**Polar metabolites in Staphylococcus aureus bloodstream isolate BPH2819 after incubation in RPMI 1640**

A clinical Staphylococcus aureus isolate from blood culture was grown overnight in brain heart infusion broth, transferred to the defined medium RPMI 1640 for a short incubation, then quenched in cold PBS and washed. Metabolites were extracted in methanol–water, derivatized, and measured by targeted GC–MS/MS. The sample serves as the medium reference for a serum-exposure comparison in a study of sepsis-causing bacteria.

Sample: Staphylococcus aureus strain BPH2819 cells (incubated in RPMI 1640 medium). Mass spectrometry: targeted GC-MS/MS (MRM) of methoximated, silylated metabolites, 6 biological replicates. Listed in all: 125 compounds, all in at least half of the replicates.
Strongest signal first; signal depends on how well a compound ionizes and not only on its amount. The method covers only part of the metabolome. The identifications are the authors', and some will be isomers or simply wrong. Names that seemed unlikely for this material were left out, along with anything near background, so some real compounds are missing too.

rank,name,detected in
1,Proline,6/6
2,Aspartic acid,6/6
3,Glutamic acid,6/6
4,Ornithine,6/6
5,Alanine,6/6
6,Leucine,6/6
7,4-Hydroxyproline,6/6
8,Cysteine,6/6
9,Phenylalanine,6/6
10,Valine,6/6
11,Glutamine,6/6
12,Dimethylglycine,6/6
13,Tyrosine,6/6
14,Palmitic acid,6/6
15,Fumaric acid,6/6
16,Lactic acid,6/6
17,Stearic acid,6/6
18,beta-Alanine,6/6
19,Nicotinamide,6/6
20,Tyramine,6/6
21,Glycerol 3-phosphate,6/6
22,Succinic acid,6/6
23,Lysine,6/6
24,Uracil,6/6
25,Ribose 5-phosphate,6/6
26,Isoleucine,6/6
27,2-Aminobutyric acid,6/6
28,Asparagine,6/6
29,Guanine,6/6
30,Adenosine,6/6
31,2-Hydroxyglutaric acid,6/6
32,Dihydroxyacetone phosphate,6/6
33,Ribose,6/6
34,N-Acetylglutamine,6/6
35,2-Aminopimelic acid,6/6
36,Glycolic acid,6/6
37,Histidine,6/6
38,N-Acetylornithine,6/6
39,Serine,6/6
40,Benzoic acid,6/6
41,Cystathionine,6/6
42,Glycine,6/6
43,3-Phosphoglyceric acid,6/6
44,Putrescine,6/6
45,N-Acetylaspartic acid,6/6
46,Nonanoic acid,6/6
47,Mannitol,6/6
48,Uridine,6/6
49,Caproic acid,6/6
50,Taurine,6/6
51,N-Acetylserine,6/6
52,Citric acid,6/6
53,Hypotaurine,6/6
54,Tryptophan,6/6
55,Maleic acid,6/6
56,Phenyllactic acid,6/6
57,Gluconic acid,6/6
58,Glucose,6/6
59,Glycerol 2-phosphate,6/6
60,Methionine,6/6
61,Homocysteine,6/6
62,Caprylic acid,6/6
63,GABA,6/6
64,Pyruvic acid,6/6
65,Phenylacetic acid,6/6
66,Threonine,6/6
67,Capric acid,6/6
68,Mannose 6-phosphate,6/6
69,N6-Acetyllysine,6/6
70,Spermidine,6/6
71,Oleic acid,6/6
72,Cystine,6/6
73,Trehalose,6/6
74,Phosphoenolpyruvic acid,6/6
75,Ribitol,6/6
76,Lauric acid,6/6
77,Ethanolamine,6/6
78,Heptadecanoic acid,6/6
79,Cysteinesulfinic acid,6/6
80,Glucaric acid,6/6
81,3-Hydroxyisovaleric acid,6/6
82,N-Acetylmannosamine,5/6
83,Glyceric acid,6/6
84,Homoserine,6/6
85,Fructose 1-phosphate,6/6
86,Ribulose 5-phosphate,6/6
87,Galactose,6/6
88,Guanosine,6/6
89,Glucose 6-phosphate,6/6
90,2-Phosphoglyceric acid,6/6
91,Urocanic acid,6/6
92,Pyridoxamine,6/6
93,Cytosine,6/6
94,2-Hydroxybutyric acid,6/6
95,Thymine,6/6
96,myo-Inositol,6/6
97,Malic acid,6/6
98,Mannose,5/6
99,Phenylpyruvic acid,6/6
100,Octadecanol,6/6
101,3-Hydroxy-3-methylglutaric acid,6/6
102,Glucosamine,6/6
103,Arabinose,6/6
104,3-Hydroxybutyric acid,6/6
105,Nicotinic acid,6/6
106,4-Aminobenzoic acid,6/6
107,Xylitol,6/6
108,Acetoacetic acid,6/6
109,Hypoxanthine,5/6
110,Linoleic acid,6/6
111,2-Oxoglutaric acid,6/6
112,Citrulline,6/6
113,Maltose,3/6
114,Cysteamine,5/6
115,Methylsuccinic acid,6/6
116,Azelaic acid,6/6
117,Citramalic acid,6/6
118,Mesaconic acid,6/6
119,Glutaric acid,6/6
120,4-Hydroxyphenylacetic acid,6/6
121,2-Hydroxy-3-methylbutyric acid,6/6
122,Palmitoleic acid,6/6
123,Acetylglycine,6/6
124,Ribonolactone,4/6
125,Arabitol,3/6

The pool is dominated by proline, aspartate, glutamate and ornithine, with alanine, leucine and 4-hydroxyproline next. Ornithine is high in this isolate, consistent with active arginine/ornithine metabolism. Relative positions are approximate because the detector responds differently to each compound.